**LPE 18:2 (entries 1 to 270 of 540)**

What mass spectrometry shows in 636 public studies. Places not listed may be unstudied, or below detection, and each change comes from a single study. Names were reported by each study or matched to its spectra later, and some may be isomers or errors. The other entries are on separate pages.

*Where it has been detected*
* feces (Mus musculus) — 43 studies
* blood serum (Homo sapiens) — 42 studies
* blood plasma (Homo sapiens) — 39 studies
* blood serum (Mus musculus) — 36 studies
* liver (Mus musculus) — 27 studies
* feces (Homo sapiens) — 26 studies
* blood serum (Rattus norvegicus) — 15 studies
* blood plasma (Mus musculus) — 13 studies
* cecal contents (Mus musculus) — 10 studies
* heart (Mus musculus) — 10 studies
* colon contents (Mus musculus) — 8 studies
* leaf (Arabidopsis thaliana) — 5 studies
* rumen fluid (Bos taurus) — 5 studies
* brain (Mus musculus) — 5 studies
* colon (Mus musculus) — 5 studies
* feces (Rattus norvegicus) — 5 studies
* blood serum (Bos taurus) — 4 studies
* cecal contents (Gallus gallus) — 4 studies
* hippocampus (Mus musculus) — 4 studies
* longissimus dorsi muscle (Ovis aries) — 4 studies
* liver (Rattus norvegicus) — 4 studies
* feces (Sus scrofa) — 4 studies
* root (Arabidopsis thaliana) — 3 studies
* blood plasma (Bos taurus) — 3 studies
* saliva (Homo sapiens) — 3 studies
* gastrocnemius muscle (Mus musculus) — 3 studies
* intestinal contents (Mus musculus) — 3 studies
* blood plasma (Rattus norvegicus) — 3 studies
* cecal contents (Rattus norvegicus) — 3 studies
* blood serum (Sus scrofa) — 3 studies
* blood plasma (Sus scrofa) — 3 studies
* shoot (Arabidopsis thaliana) — 2 studies
* leaf (Arabidopsis thaliana with Pseudomonas syringae) — 2 studies
* feces (Bos taurus) — 2 studies
* milk (Bos taurus) — 2 studies
* cultured cells (Candida albicans) — 2 studies
* rumen fluid (Capra hircus) — 2 studies
* blood serum (Capra hircus) — 2 studies
* cultured cells (Chlorella sp.) — 2 studies
* liver (Eleutheronema tetradactylum) — 2 studies
* blood plasma (Gallus gallus) — 2 studies
* seed (Glycine max) — 2 studies
* HCT116 cells (Homo sapiens) — 2 studies
* blood (Homo sapiens) — 2 studies
* colon (Homo sapiens) — 2 studies
* skeletal muscle (Homo sapiens) — 2 studies
* A549 cells (Homo sapiens) — 2 studies
* platelets (Homo sapiens) — 2 studies
* AGS cells (Homo sapiens) — 2 studies
* breast milk (Homo sapiens) — 2 studies
* cervicovaginal fluid (Homo sapiens) — 2 studies
* intestinal contents (Larimichthys crocea) — 2 studies
* bone marrow-derived dendritic cells (Mus musculus) — 2 studies
* skeletal muscle (Mus musculus) — 2 studies
* C2C12 cells (Mus musculus) — 2 studies
* kidney (Mus musculus) — 2 studies
* blood serum (Ovis aries) — 2 studies
* leaf (Plantago lanceolata) — 2 studies
* esophagus (Rattus norvegicus) — 2 studies
* leaf (Solanum tuberosum) — 2 studies
* biceps femoris muscle (Sus scrofa) — 2 studies
* leaf (Zea mays) — 2 studies
* intestinal contents (Acrossocheilus fasciatus) — 1 study
* salivary gland (Aedes aegypti) — 1 study
* skin (Ahaetulla prasina) — 1 study
* skin (Anas platyrhynchos) — 1 study
* larva (Anisakis simplex) — 1 study
* whole organism (Aphis gossypii) — 1 study
* abdomen (Apis mellifera) — 1 study
* hemolymph (Apis mellifera) — 1 study
* liver (Aquarana catesbeiana) — 1 study
* leaf (Arabidopsis thaliana with Botrytis cinerea) — 1 study
* whole plant (Arabidopsis thaliana) — 1 study
* leaf (Arachis hypogaea) — 1 study
* leaf (Arrhenatherum elatius) — 1 study
* fine root (Arrhenatherum elatius) — 1 study
* mycelium (Aspergillus fumigatus) — 1 study
* fruiting body (Auricularia heimuer) — 1 study
* leaf (Avena sativa) — 1 study
* grain (Avena sativa) — 1 study
* brain (Bombus terrestris) — 1 study
* hemolymph (Bombus terrestris) — 1 study
* wing (Bombyx mori) — 1 study
* whole organism (Bombyx mori) — 1 study
* Malpighian tubules (Bombyx mori) — 1 study
* liver (Bos grunniens) — 1 study
* rumen fluid (Bos grunniens) — 1 study
* jejunum (Bos grunniens) — 1 study
* jejunum (Bos grunniens with Escherichia coli) — 1 study
* jejunum (Bos grunniens with Escherichia coli with Pediococcus pentosaceus) — 1 study
* MDBK cells (Bos taurus) — 1 study
* rectal contents (Bos taurus) — 1 study
* colostrum (Bos taurus) — 1 study
* leaf (Bougainvillea spectabilis) — 1 study
* root (Brassica rapa) — 1 study
* leaf (Bromus erectus) — 1 study
* fine root (Bromus erectus) — 1 study
* milk (Bubalus bubalis) — 1 study
* young adult (Caenorhabditis elegans) — 1 study
* root (Camellia lanceoleosa) — 1 study
* stem (Camellia lanceoleosa) — 1 study
* flower (Camellia lanceoleosa) — 1 study
* seed coat (Camellia lanceoleosa) — 1 study
* seed kernel (Camellia lanceoleosa) — 1 study
* leaf (Camellia sinensis) — 1 study
* tea infusion (Camellia sinensis) — 1 study
* seed (Camellia weiningensis) — 1 study
* milk (Camelus bactrianus) — 1 study
* ovary (Canis lupus familiaris) — 1 study
* blood serum (Canis lupus familiaris) — 1 study
* blood plasma (Canis lupus familiaris) — 1 study
* lung (Canis lupus familiaris) — 1 study
* lung (Canis lupus familiaris with Toxocara canis) — 1 study
* inflorescence (Cannabis sativa) — 1 study
* blood plasma (Capra hircus) — 1 study
* semen (Capra hircus) — 1 study
* skeletal muscle (Capra hircus) — 1 study
* rectal contents (Capra hircus) — 1 study
* milk (Capra hircus) — 1 study
* ovary (Capra hircus) — 1 study
* uterus (Capra hircus) — 1 study
* shoot apical meristem (Carica papaya) — 1 study
* feces (Cervus elaphus) — 1 study
* antler tip mesenchyme (Cervus nippon) — 1 study
* seed (Chenopodium album) — 1 study
* seed (Chenopodium formosanum) — 1 study
* seed (Chenopodium quinoa) — 1 study
* leaf (Chimonobambusa quadrangularis) — 1 study
* cultured cells (Chromochloris zofingiensis) — 1 study
* plant-based burger (Cicer arietinum with Beta vulgaris with Daucus carota with Allium cepa with Allium sativum with Avena sativa with Manihot esculenta) — 1 study
* fruit pith (Citrus reticulata) — 1 study
* pistil (Clematis) — 1 study
* seed (Coffea arabica) — 1 study
* CHO cells (Cricetulus griseus) — 1 study
* intestinal contents (Cyprinus carpio) — 1 study
* xylem (Dalbergia odorifera) — 1 study
* larva (Danio rerio) — 1 study
* kidney marrow (Danio rerio) — 1 study
* mycelium (Diaporthe nobilis with Bacillus velezensis) — 1 study
* tuber (Dioscorea polystachya) — 1 study
* bulbil (Dioscorea polystachya) — 1 study
* whole adult (Drosophila melanogaster) — 1 study
* head (Drosophila melanogaster) — 1 study
* whole body (Drosophila melanogaster) — 1 study
* brain (Eleutheronema tetradactylum) — 1 study
* leaf (Epimedium brevicornu) — 1 study
* leaf (Epimedium brevicornu with Aspergillus cristatus) — 1 study
* epidermis (Epinephelus fuscoguttatus x Epinephelus lanceolatus) — 1 study
* milk (Equus asinus) — 1 study
* milk (Equus caballus) — 1 study
* honey (Eriobotrya japonica) — 1 study
* hepatopancreas (Eriocheir sinensis) — 1 study
* blood serum (Felis catus) — 1 study
* leaf (Festuca rubra) — 1 study
* fine root (Festuca rubra) — 1 study
* fruit (Fragaria x ananassa) — 1 study
* fruit (Fragaria × ananassa) — 1 study
* mycelium (Fusarium oxysporum) — 1 study
* leaf (Galium mollugo) — 1 study
* fine root (Galium mollugo) — 1 study
* blood plasma (Gallus gallus with Mycoplasma synoviae) — 1 study
* intestinal contents (Gallus gallus) — 1 study
* seminal plasma (Gallus gallus) — 1 study
* cecum (Gallus gallus) — 1 study
* jejunal contents (Gallus gallus) — 1 study
* blood serum (Gallus gallus) — 1 study
* subcutaneous adipose tissue (Gallus gallus domesticus) — 1 study
* leaf (Geranium pratense) — 1 study
* fine root (Geranium pratense) — 1 study
* leaf (Ginkgo biloba) — 1 study
* fermented soybean (Glycine max) — 1 study
* cultured cells (Hannaella zeae) — 1 study
* liver (Homo sapiens) — 1 study
* HONE-1 cells (Homo sapiens) — 1 study
* HL-60 cells (Homo sapiens) — 1 study
* HCCLM3 cells (Homo sapiens) — 1 study
* myometrium (Homo sapiens) — 1 study
* colorectal tumor (Homo sapiens) — 1 study
* HepG2 cells (Homo sapiens) — 1 study
* NCI-H28 cells (Homo sapiens) — 1 study
* bronchoalveolar lavage fluid (Homo sapiens with Mycoplasma pneumoniae) — 1 study
* aortic valve (Homo sapiens) — 1 study
* seminal plasma (Homo sapiens) — 1 study
* vagina (Homo sapiens) — 1 study
* Huh7 cells (Homo sapiens) — 1 study
* heart left ventricle (Homo sapiens) — 1 study
* HK-2 cells (Homo sapiens) — 1 study
* HEK293 cells (Homo sapiens) — 1 study
* LIM1215 cells (Homo sapiens) — 1 study
* diabetic foot ulcer (Homo sapiens with Staphylococcus aureus) — 1 study
* NCI-H460 cells (Homo sapiens) — 1 study
* HEC-1-B cells (Homo sapiens) — 1 study
* SK-OV-3 cells (Homo sapiens) — 1 study
* CD14+ monocytes (Homo sapiens) — 1 study
* skin fibroblasts (Homo sapiens) — 1 study
* N/TERT-1 cells (Homo sapiens) — 1 study
* A549 cells (Homo sapiens with Alphainfluenzavirus influenzae) — 1 study
* 786-O xenograft tumor (Homo sapiens with Mus musculus) — 1 study
* biliary organoids (Homo sapiens) — 1 study
* Hep3B cells (Homo sapiens) — 1 study
* podocytes (Homo sapiens) — 1 study
* gastric cancer cell lines (Homo sapiens) — 1 study
* AGS cells (Homo sapiens with Helicobacter pylori) — 1 study
* AGS cells (Homo sapiens with Helicobacter pylori with Latilactobacillus sakei) — 1 study
* corneal epithelial cells (Homo sapiens) — 1 study
* corneal epithelial cells (Homo sapiens with Panax notoginseng) — 1 study
* A2780/DDP cells (Homo sapiens) — 1 study
* breast (Homo sapiens) — 1 study
* Ramos cells (Homo sapiens) — 1 study
* blood plasma (Homo sapiens with Trypanosoma brucei) — 1 study
* oropharynx (Homo sapiens) — 1 study
* uterine fluid (Homo sapiens) — 1 study
* meningioma (Homo sapiens) — 1 study
* activated T cells (Homo sapiens) — 1 study
* pancreatic islets (Homo sapiens) — 1 study
* brain organoids (Homo sapiens) — 1 study
* nasal mucus (Homo sapiens) — 1 study
* H9 embryonic stem cells (Homo sapiens) — 1 study
* regulatory T cells (Homo sapiens) — 1 study
* colorectum (Homo sapiens) — 1 study
* cerebral cortex (Homo sapiens) — 1 study
* PANC-1 cells (Homo sapiens) — 1 study
* SW1990 cells (Homo sapiens) — 1 study
* breast cancer cell lines (Homo sapiens) — 1 study
* leaf (Kandelia obovata) — 1 study
* leaf (Knautia arvensis) — 1 study
* fine root (Knautia arvensis) — 1 study
* leaf (Lathyrus pratensis) — 1 study
* fine root (Lathyrus pratensis) — 1 study
* shoot (Lavandula angustifolia) — 1 study
* leaf (Lotus corniculatus) — 1 study
* fine root (Lotus corniculatus) — 1 study
* bud (Lycium barbarum) — 1 study
* forewing (Lycorma delicatula) — 1 study
* larva (Lysiphlebia japonica) — 1 study
* pupa (Lysiphlebia japonica) — 1 study
* anterior insular cortex (Macaca fascicularis) — 1 study
* parietal cortex (Macaca fascicularis) — 1 study
* primary visual cortex (Macaca fascicularis) — 1 study
* colon (Macaca fascicularis) — 1 study
* hemolymph (Macrobrachium rosenbergii) — 1 study
* hepatopancreas (Macrobrachium rosenbergii) — 1 study
* flower bud (Malus domestica) — 1 study
* feces (Manis javanica with Manis pentadactyla) — 1 study
* leaf (Medicago sativa) — 1 study
* root (Medicago sativa) — 1 study
* seed (Medicago truncatula) — 1 study
* leaf (Medicago x varia) — 1 study
* fine root (Medicago x varia) — 1 study
* intestinal contents (Micropterus salmoides) — 1 study
* cerebral cortex (Mus musculus) — 1 study
* glioblastoma (Mus musculus) — 1 study
* cecal contents (Mus musculus with Clostridioides difficile) — 1 study
* lung (Mus musculus) — 1 study
* chondrocytes (Mus musculus) — 1 study
* duodenal contents (Mus musculus) — 1 study
* jejunal contents (Mus musculus) — 1 study
* ileal contents (Mus musculus) — 1 study
* feces (Mus musculus with Romboutsia ilealis) — 1 study
* enthesis interstitial fluid (Mus musculus) — 1 study
* EO771 cells (Mus musculus) — 1 study
* cancer-associated adipocytes (Mus musculus) — 1 study
* sperm (Mus musculus) — 1 study
* testis (Mus musculus) — 1 study
* feces (Mus musculus with Chlamydia muridarum) — 1 study
* tumor-associated macrophages (Mus musculus) — 1 study
* oral squamous cell carcinoma (Mus musculus) — 1 study
* femur (Mus musculus) — 1 study
* heart left ventricle (Mus musculus) — 1 study
* feces (Mus musculus with Rhizopus microsporus) — 1 study